== Metabolites detected in colon contents of mice with DSS-induced colitis (negative-ion LC-MS) ==

Male ICR mice were given 2% dextran sulfate sodium (DSS) in their drinking water for a week to induce acute ulcerative-colitis-like injury. Some also received oral lily polysaccharides, a plant fibre fraction proposed to ease colitis by reshaping the gut microbiota. The colon contents were collected at the end and profiled by untargeted reverse-phase LC-MS in negative-ion mode, and the list combines compounds annotated across all animals.

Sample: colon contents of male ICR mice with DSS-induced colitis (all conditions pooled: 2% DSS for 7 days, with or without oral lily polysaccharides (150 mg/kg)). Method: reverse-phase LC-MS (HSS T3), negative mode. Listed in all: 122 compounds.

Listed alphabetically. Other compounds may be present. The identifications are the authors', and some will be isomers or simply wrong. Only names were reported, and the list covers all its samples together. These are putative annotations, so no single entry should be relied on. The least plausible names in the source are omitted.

12,13-DiHOME; 12alpha-Hydroxy-3-oxo-5beta-cholanoic acid; 13-HOTrE; 2-Oxoglutaric acid; 3-Hydroxybutyric acid; 3-Hydroxydodecanoic acid; 3-Hydroxymyristic acid; 4-Hydroxyphenyllactic acid; 9,10-DiHOME; 9,10-EpOME; Acetoacetic acid; Adenosine; Adrenic acid; Arachidonic acid; Asn-Leu; Aspartic acid; Bilirubin; Biliverdin; Capric acid; Caproic acid; Caprylic acid; Cholesterol sulfate; Cholic acid; Cystathionine; Daidzein; Deoxycholic acid; Deoxyuridine; Dihomo-gamma-linolenic acid; Dihydrodaidzein.
Dihydroferulic acid; Docosahexaenoic acid; Docosapentaenoic acid; Enterodiol; Enterolactone; Equol; FA 13:0; FA 20:1; FA 22:5; FAD; gamma-Glu-Glu; gamma-Glu-Val; Genistein; Gln-Leu; Glu-Ala; Glu-Phe; Hippuric acid; Hydrocinnamic acid; Indolelactic acid; Indoxyl sulfate; Kynurenic acid; Lauric acid; Leu-Phe; Leu-Val; Linoleic acid; LPA 18:0; LPA 18:1; LPA 18:2; LPE 16:0.
LPE 16:1; LPE 18:0; LPE 20:4; LPE 22:6; LPE P-16:0; LPG 16:0; LPG 18:1; LPI 16:0; LPI 18:1; LPI 18:2; LPI 20:4; LPS 16:0; LPS 18:0; LPS 18:1; Malic acid; Maltose; Mannose; Methionine; Methylmalonic acid; Myristic acid; N-Acetylaspartic acid; N-Acetylglucosamine; N-Acetylglutamic acid; N-Acetylleucine; N-Acetylmethionine; N-Acetylmuramic acid; N2-Acetyllysine; Nicotinic acid; Oleic acid.
p-Cresol sulfate; Palmitoleic acid; PE 16:0_16:0; PE 16:0_18:1; PE 36:2; PE 36:3; PE 36:4; Pentadecanoic acid; PG 16:0_16:0; PG 32:1; PG 36:2; Phenylalanine; Phenyllactic acid; Phenylpyruvic acid; PI 16:0_18:1; PI 18:0_20:4; PI 34:2; PI 36:2; PI 36:3; PI 36:4; Riboflavin; Soyasaponin I; Stercobilin; Succinic acid; Taurine; Taurochenodeoxycholic acid; Thr-Ile; Thr-Leu; Tyr-Leu.
Tyrosine; Uridine; Urocanic acid; Val-Phe; Xanthine; Xanthosine.

Several of the names are soy isoflavones and plant-lignan products together with their bacterial metabolites: daidzein and genistein sit alongside dihydrodaidzein, equol, enterodiol and enterolactone, which gut bacteria make from dietary precursors. Host-derived bile acids appear next to the bacterially modified deoxycholic acid, and stercobilin is a microbial breakdown product of bilirubin. Much of the list reflects the chow and the gut microbes as well as the host.